# Leaf metabolites of Funneliformis mosseae-inoculated Chimonobambusa quadrangularis bamboo under severe drought versus well-watered conditions

Seedlings of the square bamboo Chimonobambusa quadrangularis were inoculated with the arbuscular mycorrhizal fungus Funneliformis mosseae, then kept well watered or exposed to moderate or severe drought. Leaves were frozen and profiled by untargeted reversed-phase LC-MS/MS in negative ion mode. Arbuscular mycorrhizal fungi colonise plant roots and are thought to improve water uptake and stress tolerance in their hosts.

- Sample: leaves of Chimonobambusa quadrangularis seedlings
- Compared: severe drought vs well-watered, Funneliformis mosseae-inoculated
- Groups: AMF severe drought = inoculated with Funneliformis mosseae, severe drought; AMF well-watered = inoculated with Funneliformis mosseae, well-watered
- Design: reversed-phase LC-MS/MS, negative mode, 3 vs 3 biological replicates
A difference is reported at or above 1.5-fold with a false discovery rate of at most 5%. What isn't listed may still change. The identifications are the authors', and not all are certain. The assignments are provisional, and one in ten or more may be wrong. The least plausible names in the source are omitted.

Of 70 compounds tested, 1 was higher and none lower in “AMF severe drought” than in “AMF well-watered”.

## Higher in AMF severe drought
Abscisic acid: 5.7×, 3/3 agree.

Abscisic acid, the plant hormone that builds up under water deficit and drives stomatal closure, was higher in the droughted leaves. A similar rise was seen in non-inoculated plants under severe drought, so it reflects the drought itself, not the fungus.